## Amino acids, polyamines and thiols in mock-infected human Calu-3 lung adenocarcinoma cells

Calu-3 human lung adenocarcinoma cells, which are permissive to SARS-CoV-2 and interferon-competent, were exposed for 24 hours to heat-inactivated virus as a mock infection. Amine-containing metabolites were derivatized with benzoyl chloride and measured by reverse-phase liquid chromatography with mass spectrometry against authentic standards. Extracts were heated to 70 °C to inactivate virus, which can oxidize labile thiols.

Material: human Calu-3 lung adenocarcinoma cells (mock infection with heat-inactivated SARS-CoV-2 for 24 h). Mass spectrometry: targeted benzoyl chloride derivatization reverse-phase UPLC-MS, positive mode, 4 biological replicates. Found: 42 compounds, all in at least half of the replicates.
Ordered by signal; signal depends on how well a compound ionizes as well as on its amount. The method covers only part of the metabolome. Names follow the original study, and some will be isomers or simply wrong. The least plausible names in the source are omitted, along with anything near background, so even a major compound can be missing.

- Proline
- Tyrosine
- Lysine
- Glutamic acid
- Cystathionine
- Glutamine
- Histidine
- Arginine
- Ornithine
- Tryptophan
- Taurine
- Spermidine
- Phenylalanine
- Spermine
- Isoleucine
- Leucine
- Valine
- Glutathione
- beta-Alanine
- Cys-Gly
- Alanine
- Methionine
- 4-Hydroxyproline
- N1-Acetylspermidine
- Threonine
- Asparagine
- Carnosine
- Citrulline
- Aspartic acid
- Glucose
- 5'-Methylthioadenosine
- Serine
- Adenosine
- Cysteine
- Glycine
- Homocysteine
- Pipecolic acid
- GABA
- N1-Acetylspermine
- S-Adenosylhomocysteine
- S-Adenosylmethionine
- gamma-Glu-Cys

Proline, tyrosine, lysine and glutamic acid give the strongest signals, with cystathionine unusually prominent. Polyamines and their acetylated forms are detected, including spermidine, spermine and N1-acetylspermidine. Response after benzoyl derivatization varies between compounds, so the order is only a rough guide to amounts.